**Metabolites detected in human HK-2 proximal tubular epithelial cells by negative-ion LC-MS/MS**

HK-2 is an immortalized human proximal tubular epithelial cell line used to model kidney tubule injury. The cells were studied under control conditions and after treatments tied to renal fibrosis, namely FOXK1 manipulation, added glutamate and TGF-beta1, a growth factor that drives fibrosis. The study asked how glutamine breakdown to glutamate (glutaminolysis) affects mitochondria in injured tubular cells. The list covers compounds identified in methanol extracts of the cells across all conditions, measured by reversed-phase chromatography with negative-mode detection.

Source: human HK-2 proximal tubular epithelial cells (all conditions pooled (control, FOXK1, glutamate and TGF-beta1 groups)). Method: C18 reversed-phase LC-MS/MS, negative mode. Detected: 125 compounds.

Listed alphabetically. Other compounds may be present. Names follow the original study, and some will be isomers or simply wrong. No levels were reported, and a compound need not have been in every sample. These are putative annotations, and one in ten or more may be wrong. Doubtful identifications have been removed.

* 1-Methylguanosine
* 1-Methylinosine
* 3-Phosphoglyceric acid
* 4'-Phosphopantothenic acid
* 4-Hydroxyphenylpyruvic acid
* 5-Methyltetrahydrofolic acid
* 6-Phosphogluconic acid
* Adenylosuccinic acid
* ADP
* ADP-ribose
* Ala-Leu
* Asn-Gln
* Asn-Glu
* Asp-Asn
* Asp-Phe
* Asp-Trp
* Asp-Tyr
* ATP
* Biotin
* cAMP
* Carbamoylaspartic acid
* CDP
* CDP-ethanolamine
* Cer 18:1;O2/14:0
* CMP-N-acetylneuraminic acid
* Cysteine-glutathione disulfide
* dAMP
* dCMP
* Deoxyguanosine
* Deoxyinosine
* Deoxyuridine
* Dephospho-CoA
* Dihomo-gamma-linolenic acid
* Dihydroorotic acid
* dTMP
* FA 20:1
* FA 20:2
* FA 22:4
* FA 22:5
* FA 24:1
* FAD
* FMN
* Folinic acid
* Fructose 1,6-bisphosphate
* Fructose 6-phosphate
* gamma-Glu-Cys
* GDP-fucose
* GDP-mannose
* Glucosamine 6-phosphate
* Glycerophosphoethanolamine
* Glycerophosphoglycerol
* Glycerophosphoinositol
* GTP
* IMP
* Leu-Ala
* Leu-His
* Leu-Met
* Leu-Phe
* Leu-Pro
* Leu-Trp
* Leu-Val
* LPC 14:0
* LPC 16:0
* LPC 18:0
* LPC 18:1
* LPC 18:2
* LPE 14:0
* LPE 16:0
* LPE 16:1
* LPE 18:0
* LPE 18:1
* LPE 18:2
* LPE 20:3
* LPE 22:4
* LPE 22:5
* LPE 22:6
* LPE P-16:0
* LPE P-18:1
* LPG 16:0
* LPG 18:1
* LPI 16:0
* LPI 18:2
* LPI 20:4
* LPS 16:0
* LPS 18:0
* LPS 18:1
* Lys-Tyr
* Malic acid
* Met-Trp
* MG 16:0
* N-Acetylaspartic acid
* N-Acetylglucosamine 1-phosphate
* N-Acetylmethionine
* N-Acetylneuraminic acid
* N2,N2-Dimethylguanosine
* NAD+
* NADH
* NADP+
* NADPH
* Pantothenic acid
* PE 16:0_22:6
* PE P-18:0
* PE P-18:0/16:0
* PI 18:1_18:1
* Pseudouridine
* Pyridoxal 5'-phosphate
* Pyrophosphate
* Ribose 5-phosphate
* S-Adenosylhomocysteine
* S1P d18:1
* Sedoheptulose 7-phosphate
* Ser-Leu
* Ser-Phe
* Succinyladenosine
* Thr-Leu
* Thr-Phe
* Thymidine
* Tryptophan
* Tyr-Leu
* UDP-galactose
* UDP-N-acetylgalactosamine
* UMP
* Uridine
* UTP
* Xanthosine

The list is rich in phosphorylated central-carbon intermediates, including fructose 6-phosphate, fructose 1,6-bisphosphate, 3-phosphoglyceric acid, 6-phosphogluconic acid, ribose 5-phosphate and sedoheptulose 7-phosphate. It also holds nucleotides, nucleotide sugars and the redox cofactors NAD+, NADH, NADP+, NADPH, FAD and FMN. Many lysophospholipids of several head-group classes appear as well. Dipeptides identified by mass, such as Ala-Leu, may not resolve the order of their residues.